Title: Cer 18:0;O2/26:0

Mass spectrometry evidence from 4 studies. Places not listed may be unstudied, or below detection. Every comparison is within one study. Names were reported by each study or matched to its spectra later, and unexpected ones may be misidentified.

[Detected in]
  saliva (Homo sapiens) — 1 study
  epidermis (Mus musculus) — 1 study
  EO771 cells (Mus musculus) — 1 study
  skin (Mus musculus) — 1 study

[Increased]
  Fatp4 knockout with Fatp1 transgene vs Fatp4 knockout — ceramide fraction of free lipids from epidermis of newborn mice — 13-fold (n=4)

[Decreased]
  palmitoleic acid (5 µM, 2 days) vs DMSO — mouse EO771 breast cancer cells — 4.6-fold (n=3)
  Fatp4 knockout vs heterozygous control — ceramide fraction of free lipids from epidermis of newborn mice — 15-fold (n=4)